**Metabolites in temporomandibular joint synovial fluid from young patients with mild osteoarthritis (negative ion mode)**

Synovial fluid was recovered by repeated saline lavage of the upper temporomandibular joint space at the start of arthroscopic disc repositioning surgery. The patients were adolescents and young adults with osteoarthritis that followed anterior disc displacement and that MRI graded as mild, meaning localized condylar resorption without loss of height. Metabolites were measured by widely targeted LC-MS/MS in multiple reaction monitoring mode, with negative electrospray ionization.

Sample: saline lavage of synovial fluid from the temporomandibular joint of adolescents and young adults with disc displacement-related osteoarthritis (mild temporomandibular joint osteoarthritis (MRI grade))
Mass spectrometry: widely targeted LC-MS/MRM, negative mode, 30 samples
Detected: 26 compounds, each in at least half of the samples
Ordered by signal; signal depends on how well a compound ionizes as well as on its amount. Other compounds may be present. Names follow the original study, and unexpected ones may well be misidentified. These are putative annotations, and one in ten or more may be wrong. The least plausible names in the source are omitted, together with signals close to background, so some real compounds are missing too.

Erythritol
Phenylalanine
LPC 16:0
PE O-16:0_18:1
Lauric acid
Pentadecanoic acid
FA 16:1
Allantoin
3-Hydroxybutyric acid
N-Acetylglucosamine
Phenylacetylglutamine
LPC 18:1
4-Hydroxybenzoic acid
Taurine
2-Hydroxybutyric acid
Uracil
Citrulline
Deoxycholic acid
Lactic acid
cis-Aconitic acid
Glutamic acid
Guanosine
LPE 20:4
Hydroxyphenyllactic acid
Uridine
2-Hydroxy-3-methylbutyric acid

Small polar compounds such as erythritol and phenylalanine lead this list, followed by lipids: lysophosphatidylcholines, an ether-linked phosphatidylethanolamine and free fatty acids. The fluid is a saline wash diluted by lavage, so it also carries solutes that diffuse in from blood. Signal in this mode depends on how well each compound ionizes, so rank order is not a direct measure of concentration.